Title: Polar metabolites in Komagataella phaffii (Pichia pastoris) ethanolic cell extract by HILIC-MS

Komagataella phaffii (formerly Pichia pastoris) was grown in a controlled glucose-fed fed-batch fermentation, quenched in cold methanol and extracted in boiling ethanol. The dried extract is offered as a cheap, reproducible benchmark material for checking the coverage and performance of untargeted metabolomics workflows. Extracts from three separate fermentation years were dissolved in water and analysed by zwitterionic HILIC coupled to high-resolution mass spectrometry, with compounds identified against authentic standards.

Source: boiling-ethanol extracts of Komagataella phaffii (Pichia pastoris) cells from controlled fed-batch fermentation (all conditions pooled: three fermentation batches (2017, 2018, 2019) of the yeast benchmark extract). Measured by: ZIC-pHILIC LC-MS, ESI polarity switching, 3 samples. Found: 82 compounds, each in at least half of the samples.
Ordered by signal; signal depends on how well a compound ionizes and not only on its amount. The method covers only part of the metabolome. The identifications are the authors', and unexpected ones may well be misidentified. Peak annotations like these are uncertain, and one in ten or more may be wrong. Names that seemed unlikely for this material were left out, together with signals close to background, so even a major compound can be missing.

1. Glutamic acid
2. Glutamine
3. Proline
4. Arginine
5. Aspartic acid
6. Alanine
7. Citrulline
8. AMP
9. Glycerophosphocholine
10. Malic acid
11. Valine
12. 2-Hydroxyglutaric acid
13. Methionine sulfoxide
14. 5'-Methylthioadenosine
15. Pyruvic acid
16. Ornithine
17. Nicotinamide
18. 5-Aminolevulinic acid
19. Glutathione
20. Threonine
21. Lysine
22. Methionine
23. Adenosine
24. Isoleucine
25. Phenylalanine
26. NAD+
27. Pipecolic acid
28. Glutathione disulfide
29. 3-Hydroxykynurenine
30. ADP
31. 2-Oxoglutaric acid
32. Cystathionine
33. Leucine
34. Ketoleucine
35. Succinic acid
36. Serine
37. UDP-N-acetylglucosamine
38. Lactic acid
39. UMP
40. Argininosuccinic acid
41. Phenylpyruvic acid
42. Tryptophan
43. Mevalonic acid
44. S-Adenosylhomocysteine
45. Tyrosine
46. 2-Oxoadipic acid
47. GMP
48. CDP-choline
49. Orotic acid
50. Choline
51. CMP
52. 3-Hydroxyanthranilic acid
53. Sphingosine
54. Carnitine
55. UDP
56. FAD
57. ADMA
58. UDP-galactose
59. cis-Aconitic acid
60. N-Monomethylarginine
61. Taurine
62. NADH
63. Kynurenine
64. Kynurenic acid
65. Deoxyadenosine
66. NADP+
67. Phenylacetic acid
68. Dihydroorotic acid
69. dTMP
70. Glycerol
71. Glucose 6-phosphate
72. Tyrosol
73. Uridine
74. Ribose
75. Sedoheptulose 7-phosphate
76. Riboflavin
77. Coenzyme A
78. S-Adenosylmethionine
79. Fructose 6-phosphate
80. N-Acetylglucosamine 1-phosphate
81. Pyridoxal
82. dTDP

Free amino acids lead the list, above all glutamate, glutamine, proline and arginine, with aspartate and alanine next. Intermediates of arginine biosynthesis are also well represented, including ornithine, citrulline and argininosuccinate. Kynurenine-pathway metabolites such as 3-hydroxykynurenine and kynurenine are detected, consistent with de novo NAD+ synthesis from tryptophan in fungi.